## Metabolites of the DMSO-treated, unwounded leaf 8 of Arabidopsis thaliana Col-0

Leaf 8 of five- to six-week-old Arabidopsis thaliana Col-0 rosettes grown in short days was coated with DMSO, the solvent used to deliver the JAR1 inhibitor jarin-1. JAR1 conjugates jasmonic acid to isoleucine to form JA-Ile, the active jasmonate in wound signalling. These plants were not wounded, and leaf 8 was harvested after the same waiting time as wounded plants, freeze-dried, extracted in aqueous methanol and profiled by reverse-phase LC-MS in positive mode.

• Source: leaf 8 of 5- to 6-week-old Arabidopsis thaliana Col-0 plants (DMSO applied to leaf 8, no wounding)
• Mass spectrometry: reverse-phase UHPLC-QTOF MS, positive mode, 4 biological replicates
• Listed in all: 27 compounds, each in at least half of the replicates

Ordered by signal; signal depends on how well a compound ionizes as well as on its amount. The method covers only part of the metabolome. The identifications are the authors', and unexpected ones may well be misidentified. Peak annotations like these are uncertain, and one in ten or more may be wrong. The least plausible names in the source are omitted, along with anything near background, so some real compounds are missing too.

| rank | molecule | seen in |
| --- | --- | --- |
| 1 | Sucrose | 4/4 |
| 2 | Kaempferitrin | 4/4 |
| 3 | Glutamic acid | 4/4 |
| 4 | Glutamine | 4/4 |
| 5 | Glutathione | 4/4 |
| 6 | LPC 18:3 | 4/4 |
| 7 | Phytosphingosine | 4/4 |
| 8 | Phosphocholine | 4/4 |
| 9 | Phenylalanine | 4/4 |
| 10 | LPE 18:2 | 4/4 |
| 11 | Glucoraphanin | 4/4 |
| 12 | LPE 16:0 | 4/4 |
| 13 | 8-Methylsulfinyloctyl glucosinolate | 4/4 |
| 14 | Tryptophan | 4/4 |
| 15 | Isoleucine | 4/4 |
| 16 | Tyrosine | 4/4 |
| 17 | Afzelin | 4/4 |
| 18 | Salicylic acid 2-O-glucoside | 4/4 |
| 19 | Indole-3-carboxylic acid | 4/4 |
| 20 | Adenine | 4/4 |
| 21 | Scopoletin | 4/4 |
| 22 | Adenosine | 4/4 |
| 23 | 8-Methylsulfinyloctyl isothiocyanate | 4/4 |
| 24 | Pantothenic acid | 4/4 |
| 25 | Guanine | 3/4 |
| 26 | 4-Methoxyindole-3-carbaldehyde | 4/4 |
| 27 | 7-Methylsulfinylheptyl isothiocyanate | 2/4 |

Sucrose and kaempferitrin, a kaempferol dirhamnoside that is a major flavonol glycoside in Arabidopsis leaves, lead the list, followed by glutamate, glutamine and glutathione. Aliphatic glucosinolates typical of Col-0 are detected, chiefly glucoraphanin (4-methylsulfinylbutyl glucosinolate) and its 8-carbon homologue. Isothiocyanates can be released from glucosinolates by myrosinase when tissue is disrupted, so their levels may partly reflect sample handling.